Lipid species identified in mouse splenic B cells, naive and activated

B cells were purified from mouse spleens and analysed either straight away or after 48 hours of activation with anti-CD40 antibody in the presence of the survival factor BAFF. The mice were wild-type, tamoxifen-treated CreERT2 controls, or animals in which tamoxifen deletes Dhrs7b, the gene encoding PexRAP. PexRAP is a peroxisomal reductase in the pathway that makes ether phospholipids, including plasmalogens. Lipids were extracted from cell pellets and identified by reversed-phase liquid chromatography with tandem mass spectrometry in positive and negative ion modes.

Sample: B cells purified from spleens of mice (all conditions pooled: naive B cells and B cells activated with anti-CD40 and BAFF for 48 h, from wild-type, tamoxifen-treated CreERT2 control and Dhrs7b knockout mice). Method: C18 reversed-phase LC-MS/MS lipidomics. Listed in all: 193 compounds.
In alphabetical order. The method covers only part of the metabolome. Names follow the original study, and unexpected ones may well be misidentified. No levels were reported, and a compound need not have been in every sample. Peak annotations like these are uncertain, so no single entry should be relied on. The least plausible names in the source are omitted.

- BMP 18:1_18:1
- CAR 16:0
- CAR 18:1
- CAR 18:2
- CAR 4:0
- CAR 5:0
- CE 16:0
- CE 16:1
- CE 18:1
- CE 18:2
- CE 20:4
- CE 22:6
- Cer 18:1;O2/16:0
- Cer 18:1;O2/20:0
- Cer 18:1;O2/22:0
- Cer 18:1;O2/23:0
- Cer 18:1;O2/24:0
- Cer 18:1;O2/24:1
- CL 16:0_16:0_18:1_18:1
- CL 16:0_18:1_18:1_18:1
- CL 16:0_18:1_18:1_18:2
- CL 18:1_18:1_18:1_18:1
- CL 18:1_18:1_18:1_18:2
- CL 18:1_18:1_18:2_18:2
- CL 18:1_18:2_18:2_18:2
- CL 18:2_18:2_18:2_18:2
- CL 34:1_34:2
- Coenzyme Q9
- DG 16:0_16:0
- DG 16:0_16:1
- DG 16:0_18:1
- DG 16:0_20:4
- DG 18:0_18:1
- GM3 34:1;2O
- Hex2Cer 18:1;O2/16:0
- Hex2Cer 18:1;O2/24:1
- HexCer 18:1;O2/16:0
- HexCer 18:1;O2/22:0
- HexCer 18:1;O2/24:0
- HexCer 18:1;O2/24:1
- LPC 14:0
- LPC 15:0
- LPC 16:0
- LPC 16:1
- LPC 17:0
- LPC 18:0
- LPC 18:1
- LPC 18:2
- LPC 20:4
- LPC 22:6
- LPC O-16:0
- LPC O-16:1
- LPC O-18:0
- LPC O-18:1
- LPE 16:0
- LPE 16:1
- LPE 18:0
- LPE 18:1
- LPE 20:4
- LPE 22:6
- LPE O-16:1
- LPE O-18:1
- LPI 20:4
- LPS 18:0
- PC 14:0_16:0
- PC 16:0_16:0
- PC 16:0_18:0
- PC 16:0_18:1
- PC 16:0_20:3
- PC 16:0_20:4
- PC 16:1_18:1
- PC 16:1_18:2
- PC 16:1_20:4
- PC 18:0_18:0
- PC 18:0_20:3
- PC 18:0_20:4
- PC 18:0_22:4
- PC 18:0_22:5
- PC 18:0_22:6
- PC 18:1_18:1
- PC 18:1_20:4
- PC 18:1_22:6
- PC 18:2_18:2
- PC 18:2_20:4
- PC 32:1
- PC 34:1
- PC 36:1
- PC 38:2
- PC 38:6
- PC 40:6
- PC O-16:0_16:0
- PC O-16:0_18:2
- PC O-16:0_20:4
- PC O-16:0_22:4
- PC O-18:0_16:0
- PC O-18:1_18:1
- PC O-18:1_18:2
- PC O-18:1_20:4
- PC O-18:1_22:4
- PC O-18:1_22:5
- PC O-32:0
- PC O-32:1
- PC O-34:1
- PC O-34:2
- PC O-34:3
- PC O-36:1
- PC O-36:4
- PC O-36:5
- PC O-38:4
- PC O-38:6
- PC O-38:7
- PC O-40:7
- PE 16:0_16:0
- PE 16:0_16:1
- PE 16:0_18:0
- PE 16:0_18:1
- PE 16:0_20:4
- PE 16:0_22:6
- PE 16:1_18:1
- PE 16:1_18:2
- PE 18:0_18:1
- PE 18:0_20:3
- PE 18:0_20:4
- PE 18:0_22:4
- PE 18:0_22:6
- PE 18:1_18:1
- PE 18:1_18:2
- PE 18:1_20:4
- PE 18:1_22:5
- PE 40:7
- PE O-18:1_16:0
- PE O-40:6
- PE P-16:0_16:0
- PE P-16:0_16:1
- PE P-16:0_18:1
- PE P-16:0_18:2
- PE P-16:0_20:4
- PE P-16:0_22:4
- PE P-16:0_22:5
- PE P-16:0_22:6
- PE P-18:0_18:1
- PE P-18:0_20:3
- PE P-18:0_22:5
- PE P-18:0_22:6
- PE P-18:1_18:1
- PE P-18:1_22:5
- PE P-18:1_22:6
- PI 16:0_20:4
- PI 18:0_20:4
- PI 18:0_22:4
- PI 18:0_22:6
- PI 18:1_18:2
- PI 18:1_20:4
- PI 34:1
- PI 36:1
- PI 36:2
- PI 38:2
- PI 38:6
- PI 40:5
- PI 40:6
- PS 16:0_20:4
- PS 16:0_22:6
- PS 18:0_18:1
- PS 18:0_20:3
- PS 18:0_20:4
- PS 18:0_22:4
- PS 18:0_22:6
- PS 18:1_18:1
- PS 34:1
- PS 34:2
- PS 40:5
- SM 18:1;2O/18:0
- SM 18:1;2O/22:0
- SM 18:1;2O/24:0
- SM 18:1;O2/16:0
- SM 18:1;O2/22:1
- SM 18:1;O2/23:0
- SM 18:1;O2/24:1
- SM 32:0;O2
- SM 33:1;O2
- SM 34:0;O2
- SM 36:2;O2
- SM 38:1;O2
- TG 16:0_16:0_18:1
- TG 16:0_16:1_18:1
- TG 16:0_18:1_18:1
- TG 16:0_18:1_18:2
- TG 16:1_18:1_18:2
- TG 18:0_18:1_18:1
- TG 18:1_18:1_18:1
- TG 18:1_18:1_18:2
- TG 18:1_18:2_18:2
- TG 18:2_18:2_18:2

Many ether-linked species appear alongside the ordinary diacyl phospholipids, including alkyl-ether phosphatidylcholines (PC O-), ether lysophospholipids and a series of plasmalogen phosphatidylethanolamines (PE P-), which are the products of the pathway PexRAP feeds. The list also includes mitochondrial cardiolipins and coenzyme Q9, the main ubiquinone form in mice. Because the list combines naive and activated cells of all genotypes, it shows which species were identified but says nothing about how they differ between conditions.